Polar metabolites and fatty acids in Streptococcus pyogenes HKU419 (M1T1) cells in RPMI 1640

Streptococcus pyogenes, the group A streptococcus, causes infections ranging from pharyngitis to sepsis. Cells of the M1T1 isolate HKU419 were grown overnight in brain heart infusion, moved into RPMI 1640 for a short incubation, washed in cold saline and extracted. The extracts were derivatized and measured by targeted GC-MS/MS.

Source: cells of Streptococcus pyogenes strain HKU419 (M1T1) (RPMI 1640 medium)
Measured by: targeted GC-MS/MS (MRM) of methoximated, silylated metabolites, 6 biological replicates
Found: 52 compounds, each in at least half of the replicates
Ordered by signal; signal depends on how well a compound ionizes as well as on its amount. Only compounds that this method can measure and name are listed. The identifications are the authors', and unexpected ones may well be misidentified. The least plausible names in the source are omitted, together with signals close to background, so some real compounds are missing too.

Aspartic acid
Glutamic acid
Asparagine
Ornithine
3-Phosphoglyceric acid
Glycine
Threonine
Adenine
Nicotinamide
Glycerol 3-phosphate
Palmitic acid
Stearic acid
Lactic acid
Uracil
Uridine
Glycerol
Dihydroxyacetone phosphate
Phosphoenolpyruvic acid
Valine
Adenosine
2-Phosphoglyceric acid
Pantothenic acid
Proline
Lysine
Leucine
Phenylalanine
Thymine
Fumaric acid
Fructose
Ribose
Pyruvic acid
Serine
Myristic acid
Carbamoylaspartic acid
Oleic acid
Alanine
Palmitoleic acid
Tyrosine
Lauric acid
Ribose 5-phosphate
Succinic acid
Glucose
Methionine
Isoleucine
Citric acid
Cysteine
Galactose
2-Oxoglutaric acid
Nicotinic acid
Mannose 6-phosphate
Ribulose 5-phosphate
Malic acid

Aspartic and glutamic acid lead the list, followed by asparagine and ornithine. Derivatized compounds respond very differently in the detector, so the ordering is only a rough guide to relative amounts.